## Leaf flavone glycosides across Ficus deltoidea varieties from several Peninsular Malaysia sites

Ficus deltoidea is a Malaysian medicinal shrub with seven recognised varieties whose leaves vary so much in shape that they are hard to tell apart. Leaves from several varieties at different collection sites were freeze-dried, extracted in aqueous methanol, cleaned up on a C18 cartridge and profiled by UHPLC-TOF mass spectrometry in negative mode. The compounds followed here are mostly flavone glycosides of apigenin and luteolin, many of them C-glycosides in which the sugar is joined to the flavone ring by a carbon–carbon bond.

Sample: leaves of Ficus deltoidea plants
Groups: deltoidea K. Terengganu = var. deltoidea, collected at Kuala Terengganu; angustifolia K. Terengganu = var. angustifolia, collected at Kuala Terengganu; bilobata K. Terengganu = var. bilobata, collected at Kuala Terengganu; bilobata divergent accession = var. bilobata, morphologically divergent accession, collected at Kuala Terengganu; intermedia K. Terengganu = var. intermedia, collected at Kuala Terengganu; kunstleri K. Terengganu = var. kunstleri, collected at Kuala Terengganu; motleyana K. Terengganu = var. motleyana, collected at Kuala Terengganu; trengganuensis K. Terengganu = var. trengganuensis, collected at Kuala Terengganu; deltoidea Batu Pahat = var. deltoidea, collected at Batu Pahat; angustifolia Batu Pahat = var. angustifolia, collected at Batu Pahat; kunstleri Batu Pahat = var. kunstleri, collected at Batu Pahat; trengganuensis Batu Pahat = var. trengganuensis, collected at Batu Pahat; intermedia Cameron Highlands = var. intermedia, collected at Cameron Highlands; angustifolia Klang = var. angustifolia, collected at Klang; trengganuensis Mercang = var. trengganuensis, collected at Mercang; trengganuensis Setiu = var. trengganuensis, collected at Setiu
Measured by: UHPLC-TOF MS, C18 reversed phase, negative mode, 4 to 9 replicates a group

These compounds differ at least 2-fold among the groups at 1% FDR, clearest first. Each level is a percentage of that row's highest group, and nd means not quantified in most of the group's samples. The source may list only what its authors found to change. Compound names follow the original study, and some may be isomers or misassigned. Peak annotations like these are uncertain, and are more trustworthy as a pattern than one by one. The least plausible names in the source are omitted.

Compound	deltoidea K. Terengganu	angustifolia K. Terengganu	bilobata K. Terengganu	bilobata divergent accession	intermedia K. Terengganu	kunstleri K. Terengganu	motleyana K. Terengganu	trengganuensis K. Terengganu	deltoidea Batu Pahat	angustifolia Batu Pahat	kunstleri Batu Pahat	trengganuensis Batu Pahat	intermedia Cameron Highlands	angustifolia Klang	trengganuensis Mercang	trengganuensis Setiu
6-C-Xylopyranosyl-8-C-arabinopyranosylapigenin	<1	<1	<1	100	7	<1	<1	90	<1	<1	<1	34	12	<1	43	79
6-C-Arabinopyranosyl-8-C-xylopyranosylapigenin	<1	<1	<1	30	4	<1	<1	47	<1	<1	<1	100	7	<1	22	37
Schaftoside	9	<1	<1	59	78	<1	<1	54	8	<1	<1	81	100	<1	37	65
Apigenin 6,8-di-C-arabinoside	1	<1	<1	74	30	<1	<1	100	<1	<1	<1	55	69	<1	55	92
Vicenin III	6	<1	<1	83	39	<1	5	83	6	<1	<1	76	45	4	42	100
Isoschaftoside	12	<1	<1	44	62	1	<1	49	7	<1	<1	46	57	<1	38	100
Isovitexin 2''-O-rhamnoside	14	33	86	<1	1	26	48	2	84	31	100	1	<1	52	<1	1
Orientin 2''-O-rhamnoside	22	3	100	1	8	60	47	1	41	6	97	2	5	8	1	3
Isovitexin	11	49	32	5	1	8	38	3	14	100	6	17	2	100	6	34
Vitexin	14	40	49	4	1	13	55	2	59	100	47	5	2	11	6	8

The apigenin di-C-glycosides carrying arabinose or xylose peak in var. trengganuensis from several sites and in the morphologically divergent bilobata accession. Schaftoside also peaks there but is highest in var. intermedia. Isovitexin 2''-O-rhamnoside and orientin 2''-O-rhamnoside are highest in var. kunstleri from Batu Pahat and var. bilobata, while isovitexin peaks in var. angustifolia from Batu Pahat and Klang.